== Vanillic acid glucoside ==

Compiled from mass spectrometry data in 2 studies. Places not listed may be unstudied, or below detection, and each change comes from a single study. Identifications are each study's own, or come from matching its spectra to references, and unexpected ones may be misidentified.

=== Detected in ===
- phloem (Populus tremula)  1 study
- cambium (Populus tremula)  1 study
- expanding xylem (Populus tremula)  1 study
- mature xylem (Populus tremula)  1 study
- xylem fibers (Populus tremula)  1 study
- xylem ray cells (Populus tremula)  1 study

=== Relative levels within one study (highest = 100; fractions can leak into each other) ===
- Populus tremula: expanding xylem 100, cambium 47, mature xylem 44, phloem 8

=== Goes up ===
- 0.4 mM vs 2.0 mM ammonium, in xylem sap of greenhouse-grown Populus × canescens clone INRA 717-1B4 plants: 2.4× (n=6)
- 0.4 mM vs 2.0 mM nitrate, in xylem sap of greenhouse-grown Populus × canescens clone INRA 717-1B4 plants: 2.2× (n=5)

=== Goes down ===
- nitrate vs ammonium, both at 8.0 mM, in xylem sap of greenhouse-grown Populus × canescens clone INRA 717-1B4 plants: 2.1× (n=6)
- 8.0 mM vs 2.0 mM nitrate, in xylem sap of greenhouse-grown Populus × canescens clone INRA 717-1B4 plants: 2.4× (n=6)

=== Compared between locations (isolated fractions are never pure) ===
- phloem vs cambium, in Populus tremula: 5.3× lower (n=5)